Lipids in livers of male control mice on a high-fat, high-fructose, cholesterol-rich diet

Male Alb-Cre mice, the littermate controls of a hepatocyte PGC-1α4 transgenic line, were fed a high-fat, high-fructose diet with 2% cholesterol for 12 weeks from 5 weeks of age to induce steatotic liver disease. Liver lipids were extracted and profiled by untargeted reversed-phase LC-MS in positive ion mode.

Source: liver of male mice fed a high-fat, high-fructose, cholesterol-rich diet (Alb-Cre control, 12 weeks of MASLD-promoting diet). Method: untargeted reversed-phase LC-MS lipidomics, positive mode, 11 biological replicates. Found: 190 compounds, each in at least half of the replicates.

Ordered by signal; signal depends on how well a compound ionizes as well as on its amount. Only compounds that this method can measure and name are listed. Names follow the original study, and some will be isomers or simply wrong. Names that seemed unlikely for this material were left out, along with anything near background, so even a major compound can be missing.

1. TG 54:3
2. TG 50:2
3. TG 50:1
4. TG 16:1_18:1_18:2
5. TG 16:0_16:1_18:2 or TG 14:0_18:1_18:2
6. TG 52:3
7. TG 54:4
8. TG 48:1
9. TG 14:0_16:1_18:1 or TG 16:0_16:1_16:1
10. PC 34:1
11. PC 34:2
12. DG 36:2
13. PC 36:4
14. TG 52:1
15. TG 52:5
16. TG 54:5 — seen in 9 of 11
17. PC 36:3
18. CE 18:1
19. PC 36:2
20. LPC 18:1
21. PC 16:0_22:6
22. PC 38:4
23. TG 14:0_16:1_18:2
24. LPC 16:0
25. PC 38:5
26. LPC 18:2
27. TG 51:3
28. TG 56:7
29. DG 34:2
30. LPC 20:4
31. TG 48:0
32. CE 16:1
33. PC 36:1
34. PC 40:7
35. TG 53:3
36. LPC 18:0
37. LPC 22:6
38. TG 12:0_16:0_18:1 or TG 14:0_16:0_16:1
39. PC 38:3
40. TG 16:0_18:1_20:4
41. TG 49:2
42. PC 40:6
43. TG 53:2
44. TG 53:4
45. TG 54:6
46. PE 38:4
47. PC 32:1
48. TG 49:1
49. Coenzyme Q9
50. TG 50:5
51. PC 32:0
52. PE 38:6
53. SM 42:2;O2
54. Cholesterol
55. TG 46:0
56. SM 40:1;O2
57. TG 12:0_16:1_18:1
58. SM 34:1;O2
59. PC 34:3
60. TG 40:0
61. PC 18:2_20:4
62. TG 56:6
63. PE 36:4
64. TG 16:1_16:1_17:1
65. DG 18:1_20:1
66. TG 14:1_16:1_18:2
67. SM 42:1;O2
68. TG 16:1_17:1_18:2 or TG 15:0_18:2_18:2
69. TG 50:0
70. TG 54:7
71. TG 42:0
72. LPE 20:4
73. PI 38:4
74. DG 18:0_18:1
75. TG 44:0
76. SM 40:2;O2
77. PC 36:5
78. SM 41:1;O2
79. TG 10:0_16:0_18:1
80. CE 20:4
81. CE 22:6
82. PC 38:2
83. PC 40:5
84. LPE 22:6
85. TG 45:0
86. TG 15:0_16:0_18:1
87. PE 40:6
88. LPC 22:5
89. PC 40:8
90. SM 38:1;O2
91. PE 36:2
92. LPC 16:1
93. PS 18:1_20:4
94. LPC 20:2
95. LPC 20:1
96. PC 16:1_22:6
97. PC O-34:1
98. PE 34:2
99. DG 34:1 — seen in 8 of 11
100. PC 34:0
101. DG 36:3
102. PC 16:1_20:4
103. PC O-38:5
104. PC 38:7
105. PC 32:2
106. PC 35:2
107. LPE 18:0
108. SM 36:1;O2
109. PC 33:1
110. TG 10:0_16:0_18:2
111. DG 36:0
112. DG 34:0
113. PC O-36:4
114. PE 16:0_18:1
115. CAR 18:1
116. LPE 16:0
117. LPC 14:0
118. CE 18:3
119. Cer 42:1;O2
120. TG 50:6
121. PC 37:4
122. PC O-32:0
123. PC 42:7
124. LPE 18:2
125. Coenzyme Q10
126. CE 17:1
127. PC 20:4_22:6
128. PC 35:1
129. LPC 20:5
130. SM 34:0;O2
131. PC 38:1
132. LPC 22:4
133. PC 20:3_20:4
134. TG 48:5
135. LPC 17:0
136. SM 39:1;O2
137. TG 56:8
138. PC 30:0
139. PC 37:2
140. PI 38:3
141. SM 41:2;O2
142. PE 36:1
143. CAR 20:1
144. PC 18:1_22:5
145. PC 40:4
146. PE 18:0_22:5
147. PE 38:5
148. CAR 16:0
149. PC 37:3
150. PS 16:0_22:6
151. PI 36:4
152. LPC 17:1
153. PC 20:2_20:4
154. LPC 20:0
155. GlcCer 40:1;O2
156. DG 16:2_18:2
157. SM 36:2;O2
158. GlcCer 42:1;O2
159. CAR 18:0
160. PC 33:2
161. PC 14:0_22:6
162. PC O-34:2
163. PC 34:4
164. PC 37:5
165. GlcCer 42:2;O2
166. SM 34:2;O2
167. PC 39:6 — seen in 9 of 11
168. LPE 18:1
169. LPS 20:4
170. PC 39:5
171. PC 35:4
172. GlcCer 41:1;O2
173. CE 18:0 — seen in 7 of 11
174. PC 42:9
175. LPC O-18:0
176. PC O-38:6
177. PC 37:6 — seen in 9 of 11
178. TG 48:4 — seen in 6 of 11
179. GlcCer 34:1;O2
180. LPE 22:5
181. CAR 18:2
182. PC 38:6 — seen in 7 of 11
183. PI 18:1_18:2
184. SM 35:1;O2
185. LPC 15:0
186. PE 20:2_20:4 — seen in 8 of 11
187. PE 16:0_20:5 — seen in 7 of 11
188. PE 18:1_22:5 — seen in 7 of 11
189. LPE 20:5
190. SM 18:1;O2/16:0;O — seen in 6 of 11

Triglycerides occupy nearly all of the top positions, with phosphatidylcholines, diacylglycerol 36:2 and lysophosphatidylcholines following. Ionization efficiency differs between lipid classes, so ranks across classes do not reflect relative amounts.